**PC 15:0_18:0**

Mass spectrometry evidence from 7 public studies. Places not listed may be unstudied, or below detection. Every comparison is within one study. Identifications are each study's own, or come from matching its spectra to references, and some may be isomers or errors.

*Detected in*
blood serum (Homo sapiens) | 1 study
blood plasma (Homo sapiens) | 1 study
breast cancer xenograft (Homo sapiens with Mus musculus) | 1 study
breast cancer xenograft (Homo sapiens with Mus musculus with Gallus gallus) | 1 study
786-O xenograft tumor (Homo sapiens with Mus musculus) | 1 study
liver (Mus musculus) | 1 study
blood serum (Rattus norvegicus) | 1 study

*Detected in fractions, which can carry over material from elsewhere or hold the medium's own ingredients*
brain, synaptic vesicles (Mus musculus) | 1 study